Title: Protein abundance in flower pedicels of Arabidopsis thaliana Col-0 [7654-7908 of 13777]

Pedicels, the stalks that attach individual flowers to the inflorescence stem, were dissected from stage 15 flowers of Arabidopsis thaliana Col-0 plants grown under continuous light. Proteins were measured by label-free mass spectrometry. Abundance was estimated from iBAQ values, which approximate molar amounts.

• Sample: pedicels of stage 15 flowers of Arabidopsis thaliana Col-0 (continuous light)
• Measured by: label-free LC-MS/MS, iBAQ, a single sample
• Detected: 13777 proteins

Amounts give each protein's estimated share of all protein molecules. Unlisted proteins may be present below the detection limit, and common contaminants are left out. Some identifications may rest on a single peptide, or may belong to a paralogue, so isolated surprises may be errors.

At3g48980 (Uncharacterized protein At3g48980): 4.3 ppm; MES8 (Methylesterase 8): 4.3 ppm; SIZ1 (E3 SUMO-protein ligase SIZ1): 4.3 ppm; NRPA2 (DNA-directed RNA polymerase I subunit 2): 4.3 ppm; APC3 (Calcium-dependent mitochondrial ATP-magnesium/phosphate carrier protein 3): 4.3 ppm; VP22-1 (Vacuolar protein sorting-associated protein 22 homolog 1): 4.3 ppm; At4g39420 (Spatacsin carboxy-terminus protein): 4.3 ppm; At5g13970 (U5 small nuclear ribonucleoprotein TSSC4): 4.3 ppm; RGL2 (DELLA protein RGL2): 4.3 ppm; At3g03160 (Endoplasmic reticulum transmembrane protein): 4.3 ppm; RABA4D (Ras-related protein RABA4d): 4.2 ppm; At3g26700 (non-specific serine/threonine protein kinase): 4.2 ppm; CPL2 (RNA polymerase II C-terminal domain phosphatase-like 2): 4.2 ppm; PBL19 (Probable serine/threonine-protein kinase PBL19): 4.2 ppm.
At1g07970 (Cytochrome B561, amino-terminal protein): 4.2 ppm; WNK1 (Serine/threonine-protein kinase WNK1): 4.2 ppm; GNT2 (Alpha-1,6-mannosyl-glycoprotein 2-beta-N-acetylglucosaminyltransferase): 4.2 ppm; SWA1 (Protein SLOW WALKER 1): 4.2 ppm; At3g26580 ((thale cress) hypothetical protein): 4.2 ppm; PLP3A (Thioredoxin domain-containing protein PLP3A): 4.2 ppm; GT19 (Probable xyloglucan galactosyltransferase GT19): 4.2 ppm; AT5G50340: 4.2 ppm; PBL21 (Probable serine/threonine-protein kinase PBL21): 4.2 ppm; At2g20410 (Expressed protein): 4.2 ppm; At2g43320 ((thale cress) hypothetical protein): 4.2 ppm; NDR1 (Protein NDR1): 4.2 ppm; At4g02400 (U3 ribonucleoprotein (Utp) family protein): 4.2 ppm; At1g79820 (Probable plastidic glucose transporter 3): 4.2 ppm.
THO1 (THO complex subunit 1): 4.2 ppm; At3g13990 (GBF-interacting protein 1 N-terminal domain-containing protein): 4.2 ppm; CCC1 (Cation-chloride cotransporter 1): 4.2 ppm; At4g21770 (RNA pseudouridine synthase 6, chloroplastic): 4.2 ppm; At1g15400 (Uncharacterized protein At1g15400): 4.2 ppm; At1g72740 (Telomere repeat-binding factor 5): 4.2 ppm; CBSDUFCH1 (Putative DUF21 domain-containing protein At3g13070, chloroplastic): 4.2 ppm; At1g50140 (P-loop containing nucleoside triphosphate hydrolases superfamily protein): 4.2 ppm; At4g31930 (Mitochondrial glycoprotein family protein): 4.2 ppm; AT3G10630 (Glycosyltransferase): 4.2 ppm; At3g48540 (dCMP deaminase): 4.2 ppm; GSTL1 (Glutathione S-transferase L1): 4.2 ppm; DGD1 (Digalactosyldiacylglycerol synthase 1, chloroplastic): 4.2 ppm; At3g19900 (AT3G19900 protein): 4.2 ppm.
At1g06840 (Probable LRR receptor-like serine/threonine-protein kinase At1g06840): 4.2 ppm; At5g65650 (Uncharacterized protein): 4.2 ppm; PME16 (Probable pectinesterase/pectinesterase inhibitor 16): 4.2 ppm; At4g10430 (TMPIT-like protein): 4.2 ppm; At5g23590 ((thale cress) hypothetical protein): 4.2 ppm; At5g20190 (Tetratricopeptide repeat (TPR)-like superfamily protein): 4.2 ppm; At1g23205 ((thale cress) hypothetical protein): 4.2 ppm; SUVR5 (Histone-lysine N-methyltransferase SUVR5): 4.2 ppm; At5g43720 (rRNA-processing protein EFG1): 4.2 ppm; At3g13820 (F-box protein At3g13820): 4.2 ppm; At5g41940 (Rab-GAP TBC domain-containing protein): 4.2 ppm; At4g34500 (Probable receptor-like serine/threonine-protein kinase At4g34500): 4.2 ppm; BZIP29 (bZIP transcription factor 29): 4.2 ppm; At1g73820 (RNA polymerase II subunit A C-terminal domain phosphatase SSU72): 4.2 ppm.
NAGS1 (Probable amino-acid acetyltransferase NAGS1, chloroplastic): 4.2 ppm; PCR10 (Protein PLANT CADMIUM RESISTANCE 10): 4.2 ppm; RNE (Ribonuclease E/G-like protein, chloroplastic): 4.2 ppm; XPO1B (Protein EXPORTIN 1B): 4.2 ppm; At2g18850 (Uncharacterized protein At2g18850): 4.2 ppm; rps12-A (Small ribosomal subunit protein uS12cz/uS12cy): 4.2 ppm; BHLH122 (Transcription factor bHLH122): 4.2 ppm; NCED3 (9-cis-epoxycarotenoid dioxygenase NCED3, chloroplastic): 4.2 ppm; ARI5 (Probable E3 ubiquitin-protein ligase ARI5): 4.2 ppm; GFAT1 (Glutamine--fructose-6-phosphate aminotransferase [isomerizing] 1): 4.2 ppm; CPLS1 (ATP-dependent Clp protease adapter protein CLPS1, chloroplastic): 4.1 ppm; LCBK1 (Sphingoid long-chain bases kinase 1): 4.1 ppm; At2g04340 (At2g04340): 4.1 ppm; TBL14 (Protein trichome birefringence-like 14): 4.1 ppm.
PNC2 (Peroxisomal adenine nucleotide carrier 2): 4.1 ppm; At2g03350 (At2g03350): 4.1 ppm; TOPP6 (Serine/threonine-protein phosphatase PP1 isozyme 6): 4.1 ppm; DCP5-L (Decapping 5-like protein): 4.1 ppm; ATG4A (Cysteine protease ATG4a): 4.1 ppm; At1g76470 (NAD(P)-binding Rossmann-fold superfamily protein): 4.1 ppm; ABCF5 (ABC transporter F family member 5): 4.1 ppm; At2g16900 (Expressed protein): 4.1 ppm; VPS15 (Serine/threonine-protein kinase VPS15): 4.1 ppm; RF298 (Putative E3 ubiquitin-protein ligase RF298): 4.1 ppm; CRK17 (Cysteine-rich receptor-like protein kinase 17): 4.1 ppm; At1g64890 (Probable folate-biopterin transporter 7): 4.1 ppm; At3g29635 (Anthocyanin acyltransferase-like protein): 4.1 ppm; At1g50620 (PHD-type domain-containing protein): 4.1 ppm.
IAN13 (Immune-associated nucleotide-binding protein 13): 4.1 ppm; APUM4 (Pumilio homolog 4): 4.1 ppm; TOM2AH3 (Tetraspanin-19): 4.1 ppm; GAE2 (UDP-glucuronate 4-epimerase 2): 4.1 ppm; SFH3 (Phosphatidylinositol/phosphatidylcholine transfer protein SFH3): 4.1 ppm; At5g57230 (Thioredoxin superfamily protein): 4.1 ppm; At1g18610 (Galactose oxidase/kelch repeat superfamily protein): 4.1 ppm; At2g15440 (Uncharacterized protein): 4.1 ppm; CAR7 (Protein C2-DOMAIN ABA-RELATED 7): 4.1 ppm; At4g10110 (At4g10100): 4.1 ppm; IRK (Probable LRR receptor-like serine/threonine-protein kinase IRK): 4.1 ppm; At5g42320 (Zn-dependent exopeptidases superfamily protein): 4.1 ppm; SAC1 (Phosphatidylinositol-3-phosphatase SAC1): 4.1 ppm; At3g25470 (RNA-binding S4 domain-containing protein): 4.1 ppm.
At2g17540 (At2g17540): 4.1 ppm; DIT2-2 (Dicarboxylate transporter 2.2, chloroplastic): 4.1 ppm; ARP (DNA-(apurinic or apyrimidinic site) endonuclease, chloroplastic): 4.1 ppm; At4g05540 (P-loop containing nucleoside triphosphate hydrolases superfamily protein): 4.1 ppm; LSG1-1 (GTPase LSG1-1): 4.1 ppm; At5g56850 (Uncharacterized protein): 4.1 ppm; At3g48470 (Uncharacterized protein): 4.1 ppm; TBL9 (Protein trichome birefringence-like 9): 4.1 ppm; At4g10730 (Uncharacterized protein AT4g10730): 4.1 ppm; At4g16770 (AT4G16770 protein): 4.1 ppm; FIM1 (Fimbrin-1): 4.1 ppm; CKB3 (Casein kinase II subunit beta-3): 4.1 ppm; RTNLB11 (Reticulon-like protein B11): 4.1 ppm; At4g01990 (Pentatricopeptide repeat-containing protein At4g01990, mitochondrial): 4.1 ppm.
AT5G50350: 4.1 ppm; HHP3 (Heptahelical transmembrane protein 3): 4.1 ppm; At3g42630 (Pentatricopeptide repeat-containing protein At3g42630): 4.1 ppm; At5g57610 (Protein kinase domain-containing protein): 4.1 ppm; ALKBH10B (RNA demethylase ALKBH10B): 4.1 ppm; At3g15160 (AP-5 complex subunit zeta-1): 4.1 ppm; RUS3 (Protein root UVB sensitive 3): 4.1 ppm; At5g19590 ((thale cress) hypothetical protein): 4.1 ppm; At1g23960 (UPF0725 protein At1g23960): 4 ppm; BHLH7 (Transcription factor bHLH7): 4 ppm; MLN51 (Protein MLN51 homolog): 4 ppm; CSI3 (Protein CELLULOSE SYNTHASE INTERACTIVE 3): 4 ppm; At2g31340 (Emb1381): 4 ppm; AT1G28530: 4 ppm.
At5g14210 (Protein kinase domain-containing protein): 4 ppm; At3g20650 (mRNA cap guanine-N(7) methyltransferase 1): 4 ppm; At4g30100 (P-loop containing nucleoside triphosphate hydrolases superfamily protein): 4 ppm; ROS1 (DNA glycosylase/AP lyase ROS1): 4 ppm; At1g74160 (Uncharacterized protein At1g74160): 4 ppm; At5g52220 (Chromosome transmission fidelity-like protein): 4 ppm; GT6 (Glycosyltransferase 6): 4 ppm; XI-H (Myosin-14): 4 ppm; AATL1 (Lysine histidine transporter-like 8): 4 ppm; DOX2 (Alpha-dioxygenase 2): 4 ppm; At2g26810 (Methyltransferase family protein): 4 ppm; At3g12640 (RNA binding (RRM/RBD/RNP motifs) family protein): 4 ppm; SEC5B (Exocyst complex component SEC5B): 4 ppm; ALKBH9B (RNA demethylase ALKBH9B): 4 ppm.
RH10 (DEAD-box ATP-dependent RNA helicase 10): 4 ppm; RLT2 (Homeobox-DDT domain protein RLT2): 4 ppm; RER6 (Protein RETICULATA-RELATED 6, chloroplastic): 4 ppm; HAKAI (E3 ubiquitin-protein ligase HAKAI homolog): 4 ppm; AT5G41120: 4 ppm; At2g27285 (Nuclear speckle splicing regulatory protein 1 N-terminal domain-containing protein): 4 ppm; At3g15800 (glucan endo-1,3-beta-D-glucosidase): 4 ppm; CXE20 (Carboxylesterase 20): 4 ppm; At3g17460 (Uncharacterized protein): 4 ppm; CYSTM12 (Protein CYSTEINE-RICH TRANSMEMBRANE MODULE 12): 4 ppm; At3g27770 (Transmembrane protein): 4 ppm; At1g77880 (Putative F-box protein At1g77880): 4 ppm; At2g42975 ((thale cress) hypothetical protein): 4 ppm; FLA17 (Fasciclin-like arabinogalactan protein 17): 4 ppm.
At1g26470 (Uncharacterized protein At1g26470): 4 ppm; PRA1D (PRA1 family protein D): 4 ppm; LTPG23 (Non-specific lipid transfer protein GPI-anchored 23): 4 ppm; At2g04850 (Cytochrome b561 and DOMON domain-containing protein At2g04850): 4 ppm; At4g01590 (DNA-directed RNA polymerase III subunit): 4 ppm; At1g45110 (Tetrapyrrole methylase domain-containing protein): 4 ppm; VCC (Protein VASCULATURE COMPLEXITY AND CONNECTIVITY): 4 ppm; COBL4 (COBRA-like protein 4): 4 ppm; CYP72A15 (Cytochrome P450 72A15): 4 ppm; ACD22.3 (Alpha-crystallin domain-containing protein 22.3): 4 ppm; NUG2 (Nuclear/nucleolar GTPase 2): 4 ppm; At4g14740 ((thale cress) hypothetical protein): 4 ppm; HMGB10 (High mobility group B protein 10): 4 ppm; CPK6 (Calcium-dependent protein kinase 6): 4 ppm.
AT5G37530: 4 ppm; At2g03780 (At2g03780): 4 ppm; At5g25520 (SPOC domain / Transcription elongation factor S-II protein): 4 ppm; At4g27980 (Trichohyalin-like protein (DUF3444)): 3.9 ppm; At3g19630 (Radical SAM superfamily protein): 3.9 ppm; FOLB1 (Dihydroneopterin aldolase 1): 3.9 ppm; At3g45400 (Exostosin GT47 domain-containing protein): 3.9 ppm; ZHD1 (Zinc-finger homeodomain protein 1): 3.9 ppm; At4g33490 (Eukaryotic aspartyl protease family protein): 3.9 ppm; At3g45630 (Uncharacterized protein): 3.9 ppm; PMEI6 (Pectinesterase inhibitor 6): 3.9 ppm; At5g19300 (At5g19300): 3.9 ppm; At3g28040 (Probably inactive leucine-rich repeat receptor-like protein kinase At3g28040): 3.9 ppm; KINUB (Kinesin-like protein KIN-UB): 3.9 ppm.
At4g22990 (SPX domain-containing membrane protein At4g22990): 3.9 ppm; At5g11550 (ARM repeat superfamily protein): 3.9 ppm; BCHB (BEACH domain-containing protein B): 3.9 ppm; OFUT9 (O-fucosyltransferase 9): 3.9 ppm; AT3G62860: 3.9 ppm; PEP4 (Elicitor peptide 4): 3.9 ppm; AT1G19740: 3.9 ppm; PFK2 (ATP-dependent 6-phosphofructokinase 2): 3.9 ppm; At1g06720 (P-loop containing nucleoside triphosphate hydrolases superfamily protein): 3.9 ppm; BBX19 (B-box zinc finger protein 19): 3.9 ppm; EX1 (Protein EXECUTER 1, chloroplastic): 3.9 ppm; SUD1 (Probable E3 ubiquitin ligase SUD1): 3.9 ppm; MBD4 (Methyl-CpG-binding domain-containing protein 4): 3.9 ppm; PER25 (Peroxidase 25): 3.9 ppm.
HSFA1D (Heat stress transcription factor A-1d): 3.9 ppm; EML4 (Protein EMSY-LIKE 4): 3.9 ppm; AT5G09840: 3.9 ppm; At5g60590 (Threonylcarbamoyl-AMP synthase): 3.9 ppm; ASP4 (Aspartate aminotransferase, cytoplasmic isozyme 2): 3.9 ppm; At3g51620 (Uncharacterized protein At3g51620): 3.9 ppm; At1g63420 (AT1G63420 protein): 3.9 ppm; At5g43745 (Putative ion channel POLLUX-like 2): 3.9 ppm; At4g16045 (TRAF-like superfamily protein): 3.9 ppm; INVH (Probable alkaline/neutral invertase A, chloroplastic): 3.9 ppm; CYP84A1 (Cytochrome P450 84A1): 3.9 ppm; At1g77525 (Uncharacterized protein): 3.9 ppm; SKOR (Potassium channel SKOR): 3.9 ppm; At1g61255 (Uncharacterized protein): 3.9 ppm.
At3g17670 (Uncharacterized protein): 3.9 ppm; At3g23540 (Serine aminopeptidase S33 domain-containing protein): 3.9 ppm; JAC1 (J domain-containing protein required for chloroplast accumulation response 1): 3.9 ppm; PHB4 (Prohibitin-4, mitochondrial): 3.9 ppm; At4g04750 (Sugar transporter ERD6-like 14): 3.9 ppm; RPS25D (Small ribosomal subunit protein eS25x): 3.9 ppm; PDS5E (Sister chromatid cohesion protein PDS5 homolog E): 3.9 ppm; At5g45510 (Probable disease resistance protein At5g45510): 3.9 ppm; JOX1 (Jasmonate-induced oxygenase 1): 3.9 ppm; CRK8 (CDPK-related kinase 8): 3.9 ppm; RPA1B (Replication protein A 70 kDa DNA-binding subunit B): 3.9 ppm; BZIP18 (bZIP transcription factor 18): 3.8 ppm; At3g55420 (DUF7851 domain-containing protein): 3.8 ppm; At1g67900 (BTB/POZ domain-containing protein At1g67900): 3.8 ppm.
RH28 (DEAD-box ATP-dependent RNA helicase 28): 3.8 ppm; TRM11: 3.8 ppm; AT5G43310: 3.8 ppm; EDR1 (Serine/threonine-protein kinase EDR1): 3.8 ppm; PUB43 (U-box domain-containing protein 43): 3.8 ppm; AT3G53320: 3.8 ppm; ATJ16 (Chaperone protein dnaJ 16): 3.8 ppm; PAH1 (Phosphatidate phosphatase PAH1): 3.8 ppm; ACA4 (Calcium-transporting ATPase 4, plasma membrane-type): 3.8 ppm; At1g30240 (Uncharacterized protein At1g30240): 3.8 ppm; ELF5 (Protein EARLY FLOWERING 5): 3.8 ppm; PLMT (Phosphatidyl-N-methylethanolamine N-methyltransferase): 3.8 ppm; At5g19900 (PRLI-interacting factor A): 3.8 ppm; FIB2 (rRNA 2'-O-methyltransferase fibrillarin 2): 3.8 ppm.
At1g75130 (Putative cytochrome P450): 3.8 ppm; At3g51320 (Pentatricopeptide repeat-containing protein At3g51320): 3.8 ppm; NRPD2 (DNA-directed RNA polymerases IV and V subunit 2): 3.8 ppm; SPL2 (E3 ubiquitin-protein ligase SPL2): 3.8 ppm; At5g60840 (Uncharacterized protein): 3.8 ppm; At2g24970 (Protein FAM33A): 3.8 ppm; At1g63110 (AT1G63110 protein): 3.8 ppm; At2g27740 (RAB6-interacting golgin): 3.8 ppm; RBL19 (Rhomboid-like protein 19): 3.8 ppm; At1g67410 (Exostosin family protein): 3.8 ppm; PHO1;H3 (Phosphate transporter PHO1 homolog 3): 3.8 ppm; ALKBH1C (DNA N(6)-methyladenine demethylase ALKBH1C): 3.8 ppm; At2g41650 ((thale cress) hypothetical protein): 3.8 ppm; At4g31350 (Core-2/I-branching beta-1,6-N-acetylglucosaminyltransferase family protein): 3.8 ppm.
CXE11 (Probable carboxylesterase 11): 3.8 ppm; CCR4-3 (Carbon catabolite repressor protein 4 homolog 3): 3.8 ppm; At2g21480 (Probable receptor-like protein kinase At2g21480): 3.8 ppm.